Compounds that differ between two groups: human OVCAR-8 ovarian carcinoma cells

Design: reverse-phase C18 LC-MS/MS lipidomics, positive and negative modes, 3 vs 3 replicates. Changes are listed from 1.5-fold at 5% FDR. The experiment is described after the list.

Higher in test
  PI 16:0_18:1 [2.8-fold, 3/3 agree]
  PC 18:0_22:4 [2.2-fold, 3/3 agree]
  PE P-18:1_18:1 [2-fold, 3/3 agree]
  PE 18:1_18:2 [2-fold, 3/3 agree]
  PI 18:0_18:2 [1.9-fold, 3/3 agree]
  PE P-18:1_22:4 [1.7-fold, 3/3 agree]
  PE 16:0_16:1 [1.7-fold, 3/3 agree]
  TG 18:1_18:2_18:2 [1.6-fold, 3/3 agree]
  PE 17:0_18:1 [1.5-fold, 3/3 agree]

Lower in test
  PI 18:0_20:3 [2.3-fold, 3/3 agree]
  Cer 40:1;O2 [1.8-fold, 3/3 agree]
  TG 18:1_18:1_20:1 [1.7-fold, 3/3 agree]
  TG 18:0_18:1_18:1 [1.7-fold, 3/3 agree]
  PI 18:0_20:4 [1.7-fold, 3/3 agree]
  PI 18:1_20:4 [1.6-fold, 3/3 agree]
  TG 18:1_18:1_18:1 [1.6-fold, 3/3 agree]
  Hex2Cer 42:1;O2 [1.6-fold, 3/3 agree]
  HexCer 18:1;O2/24:0 [1.5-fold, 3/3 agree]

What differed: MMD knockout vs non-targeting control. MMD is a little-studied scaffold protein that sits in the Golgi. The study proposes that MMD binds ACSL4, which activates arachidonic acid to its CoA ester, and MBOAT7, which transfers it onto lysophosphatidylinositol. Through these two enzymes MMD would raise arachidonate-containing phosphatidylinositol (PI) and sensitize cells to ferroptosis. Here an MMD knockout clone of OVCAR-8 ovarian carcinoma cells is compared with cells carrying a non-targeting guide RNA, using whole-cell lipidomics.

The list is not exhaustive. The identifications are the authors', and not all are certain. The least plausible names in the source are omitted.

PI species with 20:4 or 20:3 chains (PI 18:0_20:4, PI 18:1_20:4, PI 18:0_20:3) are lower in the knockout. PI 16:0_18:1 and PI 18:0_18:2 are higher, so the PI pool shifts toward less unsaturated chains. The knockout is a single-cell clone compared with a bulk control population, so some changes may be specific to the clone.